**Methyl glucopyranoside**

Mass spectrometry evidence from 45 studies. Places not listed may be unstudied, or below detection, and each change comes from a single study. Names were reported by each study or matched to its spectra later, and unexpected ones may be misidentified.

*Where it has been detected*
blood plasma (Homo sapiens)	13 studies
blood serum (Homo sapiens)	6 studies
blood serum (Mus musculus)	6 studies
gastrocnemius muscle (Mus musculus)	2 studies
brain (Mus musculus)	2 studies
grain (Oryza sativa)	2 studies
leaf (Amaranthus caudatus)	1 study
seed (Amaranthus caudatus)	1 study
leaf (Amaranthus cruentus)	1 study
seed (Amaranthus cruentus)	1 study
leaf (Amaranthus hypochondriacus)	1 study
seed (Amaranthus hypochondriacus)	1 study
whole body (Drosophila melanogaster)	1 study
bronchial epithelial lining fluid (Homo sapiens)	1 study
urine (Homo sapiens)	1 study
skin (Homo sapiens)	1 study
patient-derived xenograft tumor (Homo sapiens with Mus musculus)	1 study
breast tumor (Homo sapiens)	1 study
pancreas (Homo sapiens)	1 study
seed (Medicago truncatula)	1 study
lung (Mus musculus)	1 study
blood plasma (Mus musculus)	1 study
epididymal white adipose tissue (Mus musculus)	1 study
visceral white adipose tissue (Mus musculus)	1 study
placenta (Mus musculus)	1 study
fetal serum (Mus musculus)	1 study
heart (Mus musculus)	1 study
blood serum (Rattus norvegicus)	1 study
blood serum (Sus scrofa)	1 study
supragingival dental plaque (microbial community with Homo sapiens)	1 study

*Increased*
brain tissue (cortex, hippocampus and thalamus) of male C57BL/6J mice; stroke ipsilateral vs sham, 1 day: 2.9-fold (n=6)
lung of female ApoE-/- mice; cigarette smoke vs filtered air, 3 months: 1.8-fold (n=9)
lung of female ApoE-/- mice; cigarette smoke vs filtered air, 6 months: 2.8-fold (n=9)
skin biopsies from the lower leg of older human adults; acute wound edge day 7 vs unwounded skin: 2-fold (n=13)
skin biopsies from the lower leg of older human adults; chronic venous ulcer edge vs unwounded skin: 2.5-fold (n=9)

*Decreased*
lung of female ApoE-/- mice; smoking cessation after 3 months vs continued cigarette smoke, 6 months: 1.8-fold (n=9)

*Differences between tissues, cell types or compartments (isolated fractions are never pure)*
brain tissue (cortex, hippocampus and thalamus) of male C57BL/6J mice; ipsilateral vs contralateral hemisphere, 1 day after stroke: 2.6-fold higher (n=7)
brain tissue (cortex, hippocampus and thalamus) of male C57BL/6J mice; ipsilateral vs contralateral hemisphere, 2 weeks after stroke: 1.6-fold higher (n=6)